## FAD

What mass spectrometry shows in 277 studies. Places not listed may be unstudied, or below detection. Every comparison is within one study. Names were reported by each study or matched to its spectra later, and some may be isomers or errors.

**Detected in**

- liver (Mus musculus) | 24 studies
- blood plasma (Homo sapiens) | 7 studies
- blood serum (Mus musculus) | 7 studies
- feces (Mus musculus) | 6 studies
- brain (Mus musculus) | 6 studies
- cultured cells (Escherichia coli) | 5 studies
- head (Drosophila melanogaster) | 4 studies
- cultured cells (Klebsiella pneumoniae) | 4 studies
- liver (Rattus norvegicus) | 4 studies
- cultured cells (Staphylococcus aureus) | 4 studies
- feces (Homo sapiens) | 3 studies
- cerebral cortex (Mus musculus) | 3 studies
- hippocampus (Mus musculus) | 3 studies
- colon (Mus musculus) | 3 studies
- cecal contents (Mus musculus) | 3 studies
- heart (Mus musculus) | 3 studies
- bone marrow-derived macrophages (Mus musculus) | 3 studies
- cultured cells (Salmonella enterica) | 3 studies
- cultured cells (Schizosaccharomyces pombe) | 3 studies
- cecal contents (Gallus gallus) | 2 studies
- HEK293 cells (Homo sapiens) | 2 studies
- HepG2 cells (Homo sapiens) | 2 studies
- breast milk (Homo sapiens) | 2 studies
- THP-1 cells (Homo sapiens) | 2 studies
- cultured cells (Komagataella phaffii) | 2 studies
- lung (Mus musculus) | 2 studies
- colon contents (Mus musculus) | 2 studies
- RAW264.7 cells (Mus musculus) | 2 studies
- gastrocnemius muscle (Mus musculus) | 2 studies
- liver tumor (Mus musculus) | 2 studies
- blood plasma (Mus musculus) | 2 studies
- kidney (Mus musculus) | 2 studies
- quadriceps muscle (Mus musculus) | 2 studies
- liver (Oncorhynchus mykiss) | 2 studies
- cecal contents (Rattus norvegicus) | 2 studies
- esophagus (Rattus norvegicus) | 2 studies
- skin (Ahaetulla prasina) | 1 study
- cultured cells (Alexandrium pacificum) | 1 study
- hindgut (Apis mellifera) | 1 study
- hemolymph (Apis mellifera) | 1 study
- liver (Aquarana catesbeiana) | 1 study
- fruiting body (Auricularia heimuer) | 1 study
- cultured cells (Bacillus siamensis) | 1 study
- brain (Bombus terrestris) | 1 study
- hemolymph (Bombus terrestris) | 1 study
- whole organism (Bombyx mori) | 1 study
- Malpighian tubules (Bombyx mori) | 1 study
- liver (Bos grunniens) | 1 study
- jejunum (Bos grunniens) | 1 study
- jejunum (Bos grunniens with Escherichia coli) | 1 study
- jejunum (Bos grunniens with Escherichia coli with Pediococcus pentosaceus) | 1 study
- liver (Bos taurus) | 1 study
- rumen fluid (Bos taurus) | 1 study
- MDBK cells (Bos taurus) | 1 study
- feces (Bos taurus) | 1 study
- colostrum (Bos taurus) | 1 study
- leaf (Camellia sinensis) | 1 study
- cultured cells (Candida glabrata) | 1 study
- ovary (Canis lupus familiaris) | 1 study
- skeletal muscle (Capra hircus) | 1 study
- seed (Chenopodium quinoa) | 1 study
- cultured cells (Chlorella) | 1 study
- cultured cells (Chlorella sp.) | 1 study
- cultured cells (Comamonas testosteroni) | 1 study
- CHO cells (Cricetulus griseus) | 1 study
- intestine (Ctenopharyngodon idella) | 1 study
- root (Cucurbita pepo) | 1 study
- intestinal contents (Cyprinus carpio) | 1 study
- mycelium (Cytospora chrysosperma) | 1 study
- carcass (Drosophila melanogaster) | 1 study
- whole body (Drosophila melanogaster) | 1 study
- muscle (Drosophila melanogaster) | 1 study
- biofilm (Enterococcus faecalis) | 1 study
- epidermis (Epinephelus fuscoguttatus x Epinephelus lanceolatus) | 1 study
- cultured cells (Euglena gracilis) | 1 study
- lung (Gallus gallus) | 1 study
- lung (Gallus gallus with Avian orthoavulavirus 1) | 1 study
- cecum (Gallus gallus) | 1 study
- jejunal contents (Gallus gallus) | 1 study
- liver (Gallus gallus) | 1 study
- subcutaneous adipose tissue (Gallus gallus domesticus) | 1 study
- leaf (Ginkgo biloba) | 1 study
- root (Glycine max) | 1 study
- fermented soybean (Glycine max) | 1 study
- cultured cells (Helicobacter pylori) | 1 study
- liver (Homo sapiens) | 1 study
- HONE-1 cells (Homo sapiens) | 1 study
- myometrium (Homo sapiens) | 1 study
- HCT116 cells (Homo sapiens) | 1 study
- H1792 cells (Homo sapiens) | 1 study
- colostrum (Homo sapiens) | 1 study
- HK-2 cells (Homo sapiens) | 1 study
- diabetic foot ulcer (Homo sapiens with Staphylococcus aureus) | 1 study
- AGS cells (Homo sapiens) | 1 study
- THLE-2 cells (Homo sapiens) | 1 study
- SK-OV-3 cells (Homo sapiens) | 1 study
- monocytes (Homo sapiens) | 1 study
- skin fibroblasts (Homo sapiens) | 1 study
- pluripotent stem cells (Homo sapiens) | 1 study
- definitive endoderm (Homo sapiens) | 1 study
- kidney (Homo sapiens) | 1 study
- biliary organoids (Homo sapiens) | 1 study
- Hep3B cells (Homo sapiens) | 1 study
- podocytes (Homo sapiens) | 1 study
- corneal epithelial cells (Homo sapiens) | 1 study
- corneal epithelial cells (Homo sapiens with Panax notoginseng) | 1 study
- A2780/DDP cells (Homo sapiens) | 1 study
- Ramos cells (Homo sapiens) | 1 study
- PC-3M cells (Homo sapiens) | 1 study
- ciPTEC cells (Homo sapiens) | 1 study
- U2OS cells (Homo sapiens) | 1 study
- skin (Homo sapiens) | 1 study
- patient-derived xenograft tumor (Homo sapiens with Mus musculus) | 1 study
- breast tumor (Homo sapiens) | 1 study
- leukocytes (Homo sapiens) | 1 study
- MIA PaCa-2 cells (Homo sapiens) | 1 study
- SCC13 cells (Homo sapiens) | 1 study
- MCF-7 cells (Homo sapiens) | 1 study
- MDA-MB-231 cells (Homo sapiens) | 1 study
- ciPTEC-14.4 cells (Homo sapiens) | 1 study
- activated T cells (Homo sapiens) | 1 study
- small cell lung cancer cells (Homo sapiens) | 1 study
- Lu-139 xenograft tumor (Homo sapiens with Mus musculus) | 1 study
- glioblastoma xenograft (Homo sapiens with Mus musculus) | 1 study
- H9 embryonic stem cells (Homo sapiens) | 1 study
- ascending aorta (Homo sapiens) | 1 study
- colorectum (Homo sapiens) | 1 study
- blood serum (Homo sapiens) | 1 study
- pancreas (Homo sapiens) | 1 study
- Panc 10.05 cells (Homo sapiens) | 1 study
- ISE6 cells (Ixodes scapularis) | 1 study
- ISE6 cells (Ixodes scapularis with Anaplasma phagocytophilum) | 1 study
- ISE6 cells (Ixodes scapularis with Borrelia burgdorferi) | 1 study
- ISE6 cells (Ixodes scapularis with Rickettsia buchneri) | 1 study
- mycelium (Kitasatospora aureofaciens) | 1 study
- cultured cells (Lactiplantibacillus plantarum) | 1 study
- anterior insular cortex (Macaca fascicularis) | 1 study
- parietal cortex (Macaca fascicularis) | 1 study
- primary visual cortex (Macaca fascicularis) | 1 study
- cultured cells (Microcystis aeruginosa) | 1 study
- glioblastoma (Mus musculus) | 1 study
- brown adipocytes (Mus musculus) | 1 study
- tumor-associated macrophages (Mus musculus) | 1 study
- oral squamous cell carcinoma (Mus musculus) | 1 study
- heart left ventricle (Mus musculus) | 1 study
- medial prefrontal cortex (Mus musculus) | 1 study
- MSIE cells (Mus musculus) | 1 study
- colorectal tumor (Mus musculus) | 1 study
- proximal tubular epithelial cells (Mus musculus) | 1 study
- colonic contents (Mus musculus) | 1 study
- J2 macrophages (Mus musculus) | 1 study
- J2 macrophages (Mus musculus with Cowpox virus) | 1 study
- gut contents (Mus musculus) | 1 study
- heart ventricle (Mus musculus) | 1 study
- lens fiber cells (Mus musculus) | 1 study
- epididymal white adipose tissue (Mus musculus) | 1 study
- skeletal muscle (Mus musculus) | 1 study
- visceral white adipose tissue (Mus musculus) | 1 study
- CD8-positive T cells (Mus musculus) | 1 study
- embryonic stem cells (Mus musculus) | 1 study
- prostate (Mus musculus) | 1 study
- placenta (Mus musculus) | 1 study
- fetal serum (Mus musculus) | 1 study
- entorhinal cortex (Mus musculus) | 1 study
- primary visual cortex (Mus musculus) | 1 study
- embryonic fibroblasts (Mus musculus) | 1 study
- peritoneal macrophages (Mus musculus) | 1 study
- renal cortex (Mus musculus) | 1 study
- renal medulla (Mus musculus) | 1 study
- macrophages (Mus musculus) | 1 study
- striatum (Mus musculus) | 1 study
- bone marrow stromal cells (Mus musculus) | 1 study
- bone marrow monocytes (Mus musculus) | 1 study
- cultured cells (Mycobacterium tuberculosis) | 1 study
- cultured cells (Nostoc sp.) | 1 study
- abdominal aorta (Oryctolagus cuniculus) | 1 study
- cultured cells (Pasteurella multocida) | 1 study
- mycelium (Penicillium italicum) | 1 study
- leaf (Piper sarmentosum) | 1 study
- root (Piper sarmentosum) | 1 study
- stem (Piper sarmentosum) | 1 study
- fruiting body (Pleurotus geesteranus) | 1 study
- cultured cells (Prochlorococcus marinus) | 1 study
- cultured cells (Proteus mirabilis) | 1 study
- cultured cells (Pseudomonas aeruginosa) | 1 study
- cultured cells (Pseudomonas protegens) | 1 study
- cultured cells (Pseudomonas umsongensis) | 1 study
- colon (Rattus norvegicus) | 1 study
- left ventricle (Rattus norvegicus) | 1 study
- hippocampus (Rattus norvegicus) | 1 study
- CTX TNA2 cells (Rattus norvegicus) | 1 study
- NRK-49F cells (Rattus norvegicus) | 1 study
- cultured cells (Saccharomyces cerevisiae) | 1 study
- shoot (Secale cereale) | 1 study
- liver (Silurus meridionalis) | 1 study
- leaf (Solanum habrochaites) | 1 study
- glandular trichome (Solanum habrochaites) | 1 study
- leaf (Solanum lycopersicum) | 1 study
- glandular trichome (Solanum lycopersicum) | 1 study
- seed (Sorghum bicolor) | 1 study
- biofilm (Streptococcus mutans) | 1 study
- cultured cells (Streptococcus pneumoniae) | 1 study
- cultured cells (Streptomyces ambofaciens) | 1 study
- cultured cells (Streptomyces virginiae) | 1 study
- cultured cells (Sulfitobacter sp.) | 1 study
- biceps femoris muscle (Sus scrofa) | 1 study
- jejunum (Sus scrofa) | 1 study
- heart (Sus scrofa) | 1 study
- IPEC-J2 cells (Sus scrofa) | 1 study
- IPEC-J2 cells (Sus scrofa with Porcine epidemic diarrhea virus) | 1 study
- IPEC-J2 cells (Sus scrofa with Rotavirus A) | 1 study
- IPEC-J2 cells (Sus scrofa with Rotavirus A with Porcine epidemic diarrhea virus) | 1 study
- cultured cells (Synechococcus sp.) | 1 study
- fruiting body (Tremella fuciformis) | 1 study
- anther (Triticum aestivum with Fusarium graminearum) | 1 study
- leaf (Triticum aestivum) | 1 study
- mycelium (Verticillium dahliae) | 1 study
- cultured cells (Vibrio harveyi) | 1 study
- leaf (Vitis vinifera) | 1 study
- cultured cells (microbial community) | 1 study
- enrichment culture (microbial community) | 1 study
- fermented soybean (microbial community with Glycine max) | 1 study
- supragingival dental plaque (microbial community with Homo sapiens) | 1 study
- hindgut (microbial community with Bombus terrestris) | 1 study

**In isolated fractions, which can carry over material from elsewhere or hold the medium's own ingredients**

- cell suspension culture, soluble fraction (Arabidopsis thaliana) | 1 study
- cultured cells, culture medium (Aspergillus fumigatus) | 1 study
- cultured cells, extracellular vesicles (Bacillus subtilis) | 1 study
- cultured cells, culture medium (Bifidobacterium animalis) | 1 study
- leaf, nanovesicles (Eruca vesicaria subsp. sativa) | 1 study
- cultured cells, culture medium (Escherichia coli) | 1 study
- cultured cells, culture medium (Lactobacillus plantarum) | 1 study
- cultured cells, culture medium (Lactobacillus rhamnosus) | 1 study
- proximal colon, mucus (Mus musculus) | 1 study
- mid colon, mucus (Mus musculus) | 1 study
- distal colon, mucus (Mus musculus) | 1 study
- synthetic bacterial community culture, culture medium (microbial community) | 1 study

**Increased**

- 10 mM lactic acid vs control medium (12 days) — human T cells expanded in culture from peripheral blood mononuclear cells after anti-CD3/CD28 activation — 2-fold (n=4)
- high-fat diet vs control diet, both wild type — blood serum of 24-week-old FVB mice — 1.8-fold (n=6)
- high-fat diet vs control diet, both Hi-MYC — blood serum of 24-week-old FVB mice — 2-fold (n=6)
- LPS (6 h) vs unstimulated — bone marrow-derived macrophages from male C57BL/6 mice, differentiated with L929-conditioned medium — 1.9-fold (n=4)
- Charles River (hyperparasitemia-susceptible) vs Jackson (resistant) vendor mice — cecal content of 7-week-old female C57BL/6 mice — 2.8-fold (n=6)
- Envigo (hyperparasitemia-susceptible) vs Jackson (resistant) vendor mice — cecal content of 7-week-old female C57BL/6 mice — 2.1-fold (n=6)
- serum-free medium (24 h) vs serum-containing medium — human ciPTEC-14.4 conditionally immortalized proximal tubule epithelial cells — 1.9-fold (n=6)
- 80 µmol/L gadolinium (8 days) vs normal medium — Euglena gracilis cultured cells — 1.7-fold (n=3)
- phage-resistant mutant WRP vs wild type — enterotoxigenic Escherichia coli (ETEC) cells grown 18 h in LB medium — 2.4-fold (n=6)
- Scytosiphon lomentaria polysaccharides vs untreated — Vibrio harveyi cells — 4.1-fold (n=6)
- coevolved isolate B4 vs parental strain — Lactiplantibacillus plantarum cells grown in chemically defined medium with amino acids — 2.6-fold (n=3)
- coevolved isolate E6 vs parental strain — Lactiplantibacillus plantarum cells grown in chemically defined medium with amino acids — 6-fold (n=3)
- pooled human serum (2 h) vs RPMI 1640 medium, strain KPC2 — cells of Klebsiella pneumoniae clinical isolate KPC2 — 1.8-fold (n=6)
- preventive D-lactate-free probiotic vs none, both with DSS colitis — feces of adult C57BL/6J mice — 4.9-fold (n=10)
- therapeutic D-lactate-free probiotic vs none, both with DSS colitis — feces of adult C57BL/6J mice — 5.1-fold (n=10)
- high-fat diet vs standard diet, wild type — liver of adult male C57BL/6J mice — 2.1-fold (n=5)
- chronic venous ulcer edge vs unwounded skin — skin biopsies from the lower leg of older human adults — 2.9-fold (n=9)

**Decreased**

- balloon-injury atherosclerosis vs sham operation — abdominal aorta of New Zealand white rabbits — 1.9-fold (n=6)
- Fusarium graminearum co-culture 24 h vs 0 h — anthers of Triticum aestivum plants at flowering — 2.1-fold (n=3)
- stroke ipsilateral vs sham, 1 day — brain tissue (cortex, hippocampus and thalamus) of male C57BL/6J mice — 1.5-fold (n=6)
- DSS-induced colitis vs healthy control — colon tissue of male C57BL/6 mice — 2.3-fold (n=6)
- strain KPC2 vs strain AJ218, both in RPMI 1640 medium — cells of Klebsiella pneumoniae clinical isolate KPC2 vs cells of Klebsiella pneumoniae clinical isolate AJ218 — 3.5-fold (n=6)
- glucosamine vs glucose as carbon source — Escherichia coli K-12 cells grown in shake flasks — 1.7-fold (n=3)
- pyruvate vs glucose as carbon source — Escherichia coli K-12 cells grown in shake flasks — 1.5-fold (n=3)
- stationary phase (1 d) vs exponential phase, on glucose — Escherichia coli K-12 cells grown in shake flasks — 2.1-fold (n=3)
- algU mutant vs wild type, both under 400 mM NaCl hyperosmotic stress — Pseudomonas protegens cells grown in NB medium with 400 mM NaCl to early log phase — 1.7-fold (n=6)
- DSS-induced colitis vs untreated control — feces of adult C57BL/6J mice — 3.9-fold (n=8)
- antibiotic treatment vs untreated — feces of female C57BL/6J mice — quantified only in control (n=8)
- ccRCC tumour vs adjacent normal kidney — surgically resected human kidney tissue from clear cell renal cell carcinoma patients — 4.1-fold (n=11)
- unilateral ischemia-reperfusion vs sham surgery (day 10) — kidney of adult male C57BL/6 mice — 7.2-fold (n=4)
- unilateral ureteral obstruction (14 days) vs sham, Insig1 flox/flox controls — left kidneys of male C57BL/6J mice — 1.7-fold (n=5)
- unilateral ureteral obstruction (14 days) vs sham, proximal tubule Insig1 knockout — left kidneys of male C57BL/6J mice — 1.9-fold (n=5)
- GNE-617 vs untreated, both on niacin-free diet — subcutaneous xenograft tumors of human Lu-139 small cell lung cancer cells in NOG mice — 1.8-fold (n=4)

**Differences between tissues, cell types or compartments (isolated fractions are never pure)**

- renal medulla vs renal cortex, wild type — Mus musculus — 1.8-fold higher (n=11)